## Plasma metabolites across healthy sibling donors and allogeneic stem cell transplant recipients with or without acute graft-versus-host disease

Acute graft-versus-host disease (GVHD) arises when donor immune cells attack the tissues of a transplant recipient, commonly the gut, skin and liver. Plasma was compared among healthy HLA-identical sibling donors, recipients without GVHD sampled about 90 days after transplantation, and recipients sampled at GVHD onset before corticosteroid treatment. Recipients typically receive antibiotics and other prophylactic drugs, which alter the gut microbiota and the metabolites it produces.

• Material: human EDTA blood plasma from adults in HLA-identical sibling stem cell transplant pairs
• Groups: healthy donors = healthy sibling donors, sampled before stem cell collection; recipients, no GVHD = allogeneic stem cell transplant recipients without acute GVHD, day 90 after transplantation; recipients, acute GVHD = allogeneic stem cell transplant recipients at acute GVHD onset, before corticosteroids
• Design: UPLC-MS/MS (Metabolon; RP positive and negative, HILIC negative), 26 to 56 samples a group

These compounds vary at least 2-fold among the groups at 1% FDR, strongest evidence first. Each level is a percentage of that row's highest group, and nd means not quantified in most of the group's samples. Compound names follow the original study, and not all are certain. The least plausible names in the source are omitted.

• p-Cresol sulfate	healthy donors = 100, recipients, no GVHD = 30, recipients, acute GVHD = <1
• Carotene diol	healthy donors = 100, recipients, no GVHD = 53, recipients, acute GVHD = 14
• gamma-Glu-Cit	healthy donors = 100, recipients, no GVHD = 47, recipients, acute GVHD = 21
• PE P-16:0/18:2	healthy donors = 100, recipients, no GVHD = 66, recipients, acute GVHD = 18
• Catechol sulfate	healthy donors = 100, recipients, no GVHD = 47, recipients, acute GVHD = 9
• Glycoursodeoxycholic acid	healthy donors = 5, recipients, no GVHD = 100, recipients, acute GVHD = 43
• PE P-18:0/18:2	healthy donors = 100, recipients, no GVHD = 73, recipients, acute GVHD = 23
• 2-Aminooctanoic acid	healthy donors = 21, recipients, no GVHD = 55, recipients, acute GVHD = 100
• Theobromine	healthy donors = 100, recipients, no GVHD = 51, recipients, acute GVHD = 11
• Piperine	healthy donors = 100, recipients, no GVHD = 56, recipients, acute GVHD = 5
• N-Acetyl-2-aminooctanoic acid	healthy donors = 24, recipients, no GVHD = 77, recipients, acute GVHD = 100
• Galactosylhydroxylysine	healthy donors = 32, recipients, no GVHD = 98, recipients, acute GVHD = 100
• 4-Methylcatechol sulfate	healthy donors = 100, recipients, no GVHD = 61, recipients, acute GVHD = 8
• Hippuric acid	healthy donors = 100, recipients, no GVHD = 33, recipients, acute GVHD = 17
• Glycochenodeoxycholic acid glucuronide	healthy donors = 12, recipients, no GVHD = 100, recipients, acute GVHD = 37
• 7-Methylxanthine	healthy donors = 100, recipients, no GVHD = 73, recipients, acute GVHD = 13
• PE P-18:0/20:4	healthy donors = 100, recipients, no GVHD = 84, recipients, acute GVHD = 31
• 2-Aminophenol sulfate	healthy donors = 100, recipients, no GVHD = 71, recipients, acute GVHD = 11
• Phenol sulfate	healthy donors = 94, recipients, no GVHD = 100, recipients, acute GVHD = 15
• PE 16:0_22:6	healthy donors = 35, recipients, no GVHD = 84, recipients, acute GVHD = 100
• 2-Hydroxyoctanoic acid	healthy donors = 30, recipients, no GVHD = 78, recipients, acute GVHD = 100
• PE P-16:0/20:4	healthy donors = 100, recipients, no GVHD = 74, recipients, acute GVHD = 36
• Quinolinic acid	healthy donors = 26, recipients, no GVHD = 59, recipients, acute GVHD = 100
• Glycochenodeoxycholic acid sulfate	healthy donors = 22, recipients, no GVHD = 100, recipients, acute GVHD = 74
• Homostachydrine	healthy donors = 100, recipients, no GVHD = 86, recipients, acute GVHD = 27
• Glucuronic acid	healthy donors = 46, recipients, no GVHD = 100, recipients, acute GVHD = 93
• PE 18:0_22:6	healthy donors = 39, recipients, no GVHD = 85, recipients, acute GVHD = 100
• 4-Ethylphenyl sulfate	healthy donors = 100, recipients, no GVHD = 57, recipients, acute GVHD = 17
• Ursodeoxycholic acid	healthy donors = 9, recipients, no GVHD = 67, recipients, acute GVHD = 100
• Homoarginine	healthy donors = 100, recipients, no GVHD = 69, recipients, acute GVHD = 36
• DG 18:1_18:1	healthy donors = 44, recipients, no GVHD = 81, recipients, acute GVHD = 100
• 3-Methylxanthine	healthy donors = 87, recipients, no GVHD = 100, recipients, acute GVHD = 19
• CAR 5:0	healthy donors = 100, recipients, no GVHD = 62, recipients, acute GVHD = 40
• beta-Cryptoxanthin	healthy donors = 100, recipients, no GVHD = 46, recipients, acute GVHD = 29
• N5-Acetylornithine	healthy donors = 100, recipients, no GVHD = 67, recipients, acute GVHD = 24
• MG 18:2	healthy donors = 29, recipients, no GVHD = 69, recipients, acute GVHD = 100
• PC 18:2_20:4	healthy donors = 100, recipients, no GVHD = 76, recipients, acute GVHD = 49
• PC 18:2_18:2	healthy donors = 100, recipients, no GVHD = 73, recipients, acute GVHD = 45
• Citrulline	healthy donors = 100, recipients, no GVHD = 84, recipients, acute GVHD = 49
• DG 18:1_20:4	healthy donors = 40, recipients, no GVHD = 90, recipients, acute GVHD = 100
• N-Methylproline	healthy donors = 54, recipients, no GVHD = 100, recipients, acute GVHD = 9
• Sulfolithocholylglycine	healthy donors = 100, recipients, no GVHD = 67, recipients, acute GVHD = 11
• Cer 18:0;O2/18:0	healthy donors = 36, recipients, no GVHD = 46, recipients, acute GVHD = 100
• Trigonelline	healthy donors = 100, recipients, no GVHD = 58, recipients, acute GVHD = 16
• DG 18:2_22:6	healthy donors = 34, recipients, no GVHD = 87, recipients, acute GVHD = 100
• Guanidoacetic acid	healthy donors = 100, recipients, no GVHD = 71, recipients, acute GVHD = 45
• Cysteine-glutathione disulfide	healthy donors = 100, recipients, no GVHD = 56, recipients, acute GVHD = 31
• Hypaphorine	healthy donors = 100, recipients, no GVHD = 39, recipients, acute GVHD = 20
• CAR 18:1;DC	healthy donors = 41, recipients, no GVHD = 99, recipients, acute GVHD = 100
• Pro-Hyp	healthy donors = 37, recipients, no GVHD = 100, recipients, acute GVHD = 80
• Gulonic acid	healthy donors = 43, recipients, no GVHD = 72, recipients, acute GVHD = 100
• Taurolithocholic acid 3-sulfate	healthy donors = 48, recipients, no GVHD = 100, recipients, acute GVHD = 10
• Cer 18:1;O2/18:0	healthy donors = 48, recipients, no GVHD = 68, recipients, acute GVHD = 100
• HexCer 18:2;O2/23:0	healthy donors = 100, recipients, no GVHD = 65, recipients, acute GVHD = 39
• Deoxycholic acid	healthy donors = 100, recipients, no GVHD = 82, recipients, acute GVHD = 26
• Arginine	healthy donors = 100, recipients, no GVHD = 76, recipients, acute GVHD = 45
• PE 16:0_18:1	healthy donors = 49, recipients, no GVHD = 88, recipients, acute GVHD = 100
• 4-Vinylphenol sulfate	healthy donors = 100, recipients, no GVHD = 77, recipients, acute GVHD = 22
• DG 16:1_18:2	healthy donors = 49, recipients, no GVHD = 95, recipients, acute GVHD = 100
• 4-Pyridoxic acid	healthy donors = 32, recipients, no GVHD = 85, recipients, acute GVHD = 100
• CAR 8:0;DC	healthy donors = 33, recipients, no GVHD = 58, recipients, acute GVHD = 100
• Hydantoin-5-propionic acid	healthy donors = 35, recipients, no GVHD = 49, recipients, acute GVHD = 100
• Phenylacetylglutamine	healthy donors = 98, recipients, no GVHD = 100, recipients, acute GVHD = 36
• 2-Oxoarginine	healthy donors = 100, recipients, no GVHD = 81, recipients, acute GVHD = 41
• Epiandrosterone sulfate	healthy donors = 100, recipients, no GVHD = 80, recipients, acute GVHD = 26
• 5alpha-Pregnan-3beta,20alpha-diol sulfate	healthy donors = 100, recipients, no GVHD = 67, recipients, acute GVHD = 31
• Guaiacol sulfate	healthy donors = 100, recipients, no GVHD = 51, recipients, acute GVHD = 24
• Methylguanidine	healthy donors = 46, recipients, no GVHD = 96, recipients, acute GVHD = 100
• 1-Methylxanthine	healthy donors = 100, recipients, no GVHD = 49, recipients, acute GVHD = 37
• PE 18:1_22:6	healthy donors = 42, recipients, no GVHD = 88, recipients, acute GVHD = 100
• 5-Hydroxylysine	healthy donors = 50, recipients, no GVHD = 96, recipients, acute GVHD = 100
• Indole-3-acetic acid	healthy donors = 85, recipients, no GVHD = 100, recipients, acute GVHD = 37
• Isoursodeoxycholic acid	healthy donors = 30, recipients, no GVHD = 100, recipients, acute GVHD = 17
• Paraxanthine	healthy donors = 100, recipients, no GVHD = 35, recipients, acute GVHD = 29
• 3-Carboxy-4-methyl-5-pentyl-2-furanpropionic acid	healthy donors = 87, recipients, no GVHD = 100, recipients, acute GVHD = 43
• Quinic acid	healthy donors = 100, recipients, no GVHD = 21, recipients, acute GVHD = 19
• DG 18:2_20:4	healthy donors = 47, recipients, no GVHD = 100, recipients, acute GVHD = 100
• MG 18:1	healthy donors = 36, recipients, no GVHD = 94, recipients, acute GVHD = 100
• Theophylline	healthy donors = 100, recipients, no GVHD = 39, recipients, acute GVHD = 34
• Pyroglutamine	healthy donors = 39, recipients, no GVHD = 100, recipients, acute GVHD = 53
• 3-Methylhistidine	healthy donors = 100, recipients, no GVHD = 71, recipients, acute GVHD = 28
• 3-Methoxytyrosine	healthy donors = 47, recipients, no GVHD = 85, recipients, acute GVHD = 100
• gamma-CEHC	healthy donors = 100, recipients, no GVHD = 59, recipients, acute GVHD = 44
• Dehydroepiandrosterone sulfate	healthy donors = 100, recipients, no GVHD = 64, recipients, acute GVHD = 34
• Caffeine	healthy donors = 100, recipients, no GVHD = 35, recipients, acute GVHD = 24
• PE 16:0_16:0	healthy donors = 46, recipients, no GVHD = 96, recipients, acute GVHD = 100
• 3-Methylglutarylcarnitine	healthy donors = 44, recipients, no GVHD = 96, recipients, acute GVHD = 100
• Stachydrine	healthy donors = 44, recipients, no GVHD = 100, recipients, acute GVHD = 28
• CAR 6:0;DC	healthy donors = 46, recipients, no GVHD = 74, recipients, acute GVHD = 100
• Dihydroorotic acid	healthy donors = 43, recipients, no GVHD = 53, recipients, acute GVHD = 100
• Taurocholic acid	healthy donors = 29, recipients, no GVHD = 63, recipients, acute GVHD = 100
• 5alpha-Androstane-3alpha,17beta-diol disulfate	healthy donors = 37, recipients, no GVHD = 100, recipients, acute GVHD = 64
• Cotinine	healthy donors = 100, recipients, no GVHD = 29, recipients, acute GVHD = 33
• DG 16:0_20:4	healthy donors = 49, recipients, no GVHD = 87, recipients, acute GVHD = 100
• Taurochenodeoxycholic acid	healthy donors = 41, recipients, no GVHD = 94, recipients, acute GVHD = 100
• 7-Methyluric acid	healthy donors = 58, recipients, no GVHD = 100, recipients, acute GVHD = 42
• 4-Hydroxyphenylacetylglutamine	healthy donors = 38, recipients, no GVHD = 84, recipients, acute GVHD = 100
• Imidazolepropionic acid	healthy donors = 42, recipients, no GVHD = 100, recipients, acute GVHD = 88
• Linoleoylcholine	healthy donors = 100, recipients, no GVHD = 96, recipients, acute GVHD = 49
• FA 16:2	healthy donors = 58, recipients, no GVHD = 45, recipients, acute GVHD = 100
• Palmitoleic acid	healthy donors = 42, recipients, no GVHD = 45, recipients, acute GVHD = 100
• 1,7-Dimethyluric acid	healthy donors = 100, recipients, no GVHD = 61, recipients, acute GVHD = 46
• Glycocholic acid	healthy donors = 44, recipients, no GVHD = 71, recipients, acute GVHD = 100
• Androstenediol (3alpha,17alpha) monosulfate	healthy donors = 89, recipients, no GVHD = 100, recipients, acute GVHD = 45
• Androstenediol (3beta,17beta) monosulfate	healthy donors = 100, recipients, no GVHD = 63, recipients, acute GVHD = 43
• Sucrose	healthy donors = 49, recipients, no GVHD = 100, recipients, acute GVHD = 100
• DG 16:0_16:0	healthy donors = 48, recipients, no GVHD = 100, recipients, acute GVHD = 100
• Taurocholenate sulfate	healthy donors = 49, recipients, no GVHD = 77, recipients, acute GVHD = 100

Gut-bacterial products such as p-cresol sulfate, catechol sulfate and hippuric acid peak in donors and are lowest at GVHD onset, as do diet-derived compounds such as piperine and theobromine. Ursodeoxycholic acid and its conjugates peak in recipients, which most likely reflects ursodiol given after transplantation rather than endogenous bile acid synthesis. The GVHD samples were taken at a variable time after transplant, whereas the others were taken at day 90, so sampling time, drugs and food intake differ along with disease.